Untargeted negative-mode LC-MS survey of metabolites in mouse feces

Feces from laboratory mice were bead-milled in methanol and analysed by reverse-phase liquid chromatography with high-resolution mass spectrometry in negative ion mode. The study includes several experimental groups whose nature is not described, so this page pools all fecal samples. Fecal metabolites come from diet, host secretions and the gut microbial community. Annotations are putative, based on accurate mass and, where available, fragment spectra.

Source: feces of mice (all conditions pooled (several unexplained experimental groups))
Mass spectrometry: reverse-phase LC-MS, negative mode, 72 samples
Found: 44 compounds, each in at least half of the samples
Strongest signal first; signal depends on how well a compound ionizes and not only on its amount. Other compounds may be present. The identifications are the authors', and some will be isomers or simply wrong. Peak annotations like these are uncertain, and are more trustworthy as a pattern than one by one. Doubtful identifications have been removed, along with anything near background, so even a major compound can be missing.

Deoxycholic acid; 3-Oxocholic acid; Phenylalanine; Hypoxanthine; Ribose; Mannose; Arachidic acid; Nicotinic acid; Pyroglutamic acid; Citrulline; Tryptophan; Deoxyinosine; Pantothenic acid; FA 20:2; Deoxyuridine; Malic acid; Urocanic acid; Myristic acid; 4-Pyridoxic acid; Adenine; N-Acetylglutamic acid.
Deoxyguanosine; 2-Hydroxyisobutyric acid; Glutamine; Ketoleucine; Hexadecanedioic acid; Xanthosine; Indolelactic acid; Fumaric acid; 3,4-Dihydroxyphenylacetic acid; Ala-Pro; 3-Methyl-2-oxovaleric acid; Diaminopimelic acid; 12,13-DiHOME; Fucose; Malonic acid; Pentadecanoic acid; Palmitoleic acid; 2-Oxoglutaric acid; Caffeic acid; 2-Methylbutyric acid; Thr-Phe.
UDP-N-acetylglucosamine; Enterodiol.

Deoxycholic acid, a secondary bile acid that gut bacteria make from cholic acid, is by far the most intense annotated compound, followed by 3-oxocholic acid. Microbial signatures include diaminopimelic acid from bacterial cell walls and enterodiol, a microbial product of dietary lignans. Nucleosides and free amino acids are also prominent.